# Metabolite differences between mouse induced renal tubular epithelial cells and mIMCD-3 collecting duct cells

Induced renal tubular epithelial cells (iRECs) are reprogrammed from mouse embryonic fibroblasts with four kidney transcription factors, while mIMCD-3 is an established line from the inner medullary collecting duct. Both were grown untreated in the same high-glucose DMEM with serum, and their cell extracts were compared by untargeted gas chromatography-mass spectrometry.

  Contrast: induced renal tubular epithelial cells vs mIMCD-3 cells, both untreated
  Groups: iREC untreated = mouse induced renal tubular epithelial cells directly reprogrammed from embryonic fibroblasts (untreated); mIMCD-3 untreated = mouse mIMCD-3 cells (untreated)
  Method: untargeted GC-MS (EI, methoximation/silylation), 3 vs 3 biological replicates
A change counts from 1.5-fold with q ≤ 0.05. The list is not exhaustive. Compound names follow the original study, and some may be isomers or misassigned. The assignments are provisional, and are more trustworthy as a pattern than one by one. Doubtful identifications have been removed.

Of 65 compounds tested, 5 were higher and 3 lower in “iREC untreated” than in “mIMCD-3 untreated”.

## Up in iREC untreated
Putrescine: 15x, 3/3 agree; Creatinine: 9.2x, 3/3 agree; GABA: 4.7x, 3/3 agree; Glycerol 2-phosphate: 3.2x, 3/3 agree; Desmosterol: 1.7x, 3/3 agree.

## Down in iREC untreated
Sorbitol: 23x, 3/3 agree; Aspartic acid: 6.2x, 3/3 agree; Glucose 6-phosphate: 5.3x, 3/3 agree.

Sorbitol, an osmolyte typical of medullary kidney cells, is far lower in iRECs, while putrescine, creatinine and GABA are higher. Parent fibroblasts lie partway toward iRECs on these features, so part of the difference may reflect fibroblast traits retained after reprogramming. mIMCD-3 cells come from the collecting duct, whereas iRECs mainly resemble proximal tubule cells, so this is a comparison between two kidney-like models, not an iREC-versus-tubule benchmark. The three replicates per group are parallel cultures of one cell line each.